Polar metabolite levels in Lotus japonicus shoots across stepwise and initial NaCl treatments

Lotus japonicus Gifu plants were grown in soil for 28 days and exposed to NaCl in the nutrient solution in two ways. In the stepwise scheme, salt was added from day 8 and raised in 4-day steps to 50, 100 or 150 mM. In the initial scheme, plants received 25, 50 or 75 mM from germination onwards. Whole shoots were harvested and their polar metabolites profiled by GC-TOF-MS, with unsalted plants as the reference.

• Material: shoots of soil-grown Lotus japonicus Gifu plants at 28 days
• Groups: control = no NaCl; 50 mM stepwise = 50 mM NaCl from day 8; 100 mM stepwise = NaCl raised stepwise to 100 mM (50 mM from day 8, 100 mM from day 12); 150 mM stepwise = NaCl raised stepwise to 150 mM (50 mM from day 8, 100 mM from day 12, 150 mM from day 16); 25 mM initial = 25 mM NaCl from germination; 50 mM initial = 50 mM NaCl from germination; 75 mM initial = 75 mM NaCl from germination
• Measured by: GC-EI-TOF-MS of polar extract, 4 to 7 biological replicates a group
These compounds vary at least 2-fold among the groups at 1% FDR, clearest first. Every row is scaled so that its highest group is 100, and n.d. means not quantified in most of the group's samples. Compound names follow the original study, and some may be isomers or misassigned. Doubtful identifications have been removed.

compound,control,50 mM stepwise,100 mM stepwise,150 mM stepwise,25 mM initial,50 mM initial,75 mM initial
Proline,2,26,53,100,10,34,43
Malonic acid,100,11,4,5,25,1,1
Malic acid,100,17,12,14,36,9,8
Phosphate,100,28,21,18,61,22,29
Asparagine,100,72,17,5,96,10,14
Fumaric acid,100,40,34,32,59,24,19
Aspartic acid,98,38,22,8,100,10,10
Maltose,13,18,43,67,11,100,37
Succinic acid,100,44,35,39,55,30,34
Glutamic acid,100,60,41,30,91,27,24
Citric acid,100,50,31,49,67,27,17
Glycine,30,45,63,100,33,50,39
Serine,16,60,70,100,39,41,35
Pipecolic acid,18,74,95,100,64,57,76
Tyrosine,99,88,52,12,100,54,46
Threonine,32,79,88,100,59,52,48
Glucose 6-phosphate,100,51,49,38,69,47,39
Leucine,44,47,48,100,47,41,42
Alanine,90,99,72,79,100,48,88
Adenosine,100,90,83,38,86,61,60

Proline climbs steeply with salt dose, from 2% of its maximum in unsalted shoots to its peak under 150 mM stepwise; serine, glycine and threonine are also lowest without salt and highest under 150 mM stepwise. Malonic, malic, fumaric and succinic acids and phosphate are highest without salt. Asparagine and aspartic acid stay near control levels at 25 mM initial but fall sharply at 100 mM stepwise and above and at 50 mM initial and above.